Title: PC 16:0_20:5

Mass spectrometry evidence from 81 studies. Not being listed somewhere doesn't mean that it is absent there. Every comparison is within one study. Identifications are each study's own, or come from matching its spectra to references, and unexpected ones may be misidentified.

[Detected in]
  blood serum (Mus musculus): 15 studies
  blood plasma (Homo sapiens): 9 studies
  liver (Mus musculus): 9 studies
  blood serum (Homo sapiens): 8 studies
  blood plasma (Mus musculus): 4 studies
  coral fragment (Acropora digitifera): 1 study
  skin (Anas platyrhynchos): 1 study
  liver (Aquarana catesbeiana): 1 study
  coelomic fluid (Azumapecten farreri): 1 study
  liver (Canis lupus familiaris): 1 study
  blood serum (Capra hircus): 1 study
  hindgut (Cyprinus carpio): 1 study
  hindgut (Cyprinus carpio with Aeromonas hydrophila): 1 study
  intestinal contents (Cyprinus carpio): 1 study
  kidney marrow (Danio rerio): 1 study
  blood (Homo sapiens): 1 study
  bronchoalveolar lavage fluid (Homo sapiens with Mycoplasma pneumoniae): 1 study
  HEK293T cells (Homo sapiens): 1 study
  HCT116 cells (Homo sapiens): 1 study
  left atrial appendage (Homo sapiens): 1 study
  synovial fluid (Homo sapiens): 1 study
  kidney (Homo sapiens): 1 study
  SH-SY5Y cells (Homo sapiens): 1 study
  lung (Homo sapiens): 1 study
  gingiva (Homo sapiens): 1 study
  SW1990 cells (Homo sapiens): 1 study
  hemolymph plasma (Litopenaeus vannamei with Vibrio parahaemolyticus): 1 study
  intestinal contents (Micropterus salmoides): 1 study
  lung (Mus musculus): 1 study
  cecal contents (Mus musculus): 1 study
  BV-2 cells (Mus musculus): 1 study
  skin wound (Mus musculus): 1 study
  colon (Mus musculus): 1 study
  hepatocytes (Mus musculus): 1 study
  milk (Mus musculus): 1 study
  stomach (Mus musculus): 1 study
  kidney (Mus musculus): 1 study
  eye (Mus musculus): 1 study
  skeletal muscle satellite cells (Ovis aries): 1 study
  liver (Rattus norvegicus): 1 study
  colon (Rattus norvegicus): 1 study
  liver (Sus scrofa): 1 study

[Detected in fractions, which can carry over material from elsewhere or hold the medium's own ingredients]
  retina, photoreceptor outer segments (Danio rerio): 1 study
  Huh7 cells, Golgi apparatus (Homo sapiens): 1 study
  brain, synaptic vesicles (Mus musculus): 1 study

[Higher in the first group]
  critical vs non-critical COVID-19 — citrate blood plasma from adults — 2.5-fold (n=18)
  Saccharomyces boulardii vs none, both with acute pancreatitis — blood serum of C57BL/6 mice with cerulein-induced acute pancreatitis — 2.1-fold (n=6)
  periodontitis vs periodontally healthy — human gingival tissue biopsies — 1.6-fold (n=32)
  high-fat diet vs control diet — liver of male ICR mice — 2.1-fold (n=6)

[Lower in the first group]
  high-fat diet vs low-fat diet — blood plasma of mice — 2.5-fold (n=7)
  high-fat diet vs normal control chow — kidneys of 8-month-old female C57BL/6J mice — 7.7-fold (n=3)